Title: Small molecules in whole uninfected Thitarodes xiaojinensis ghost moth larvae (positive-mode LC-MS)

Thitarodes xiaojinensis ghost moth larvae, hosts of the caterpillar fungus Ophiocordyceps sinensis, were reared on carrots in the laboratory. Uninfected 8th-instar larvae were pooled, freeze-dried, ground and extracted with methanol. The extract was analysed by reversed-phase liquid chromatography with mass spectrometry in positive ion mode, as the uninfected reference for infected larvae.

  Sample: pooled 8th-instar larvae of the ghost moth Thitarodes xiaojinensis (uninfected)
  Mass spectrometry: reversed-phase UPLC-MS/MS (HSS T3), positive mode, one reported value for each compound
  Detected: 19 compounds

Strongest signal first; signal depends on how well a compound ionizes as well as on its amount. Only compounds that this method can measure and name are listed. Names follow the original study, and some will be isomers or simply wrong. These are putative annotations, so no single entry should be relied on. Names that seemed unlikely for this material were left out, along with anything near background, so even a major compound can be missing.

  Pyroglutamic acid
  Leucine
  Riboflavin
  Histidine
  AMP
  Inosine
  Nicotinamide
  Phosphocholine
  Phosphate
  Glucose 1-phosphate
  CAR 2:0
  Guanosine
  Phenylalanine
  DOPA
  Arginine
  Threonine
  Glycerol
  Pantothenic acid
  Palmitoleic acid

Pyroglutamic acid and leucine lead the named compounds, with riboflavin, histidine, AMP and inosine next. DOPA, which insects use to harden and darken the cuticle, is also detected. Phosphocholine, a choline-containing precursor of phosphatidylcholine, appears at a modest level.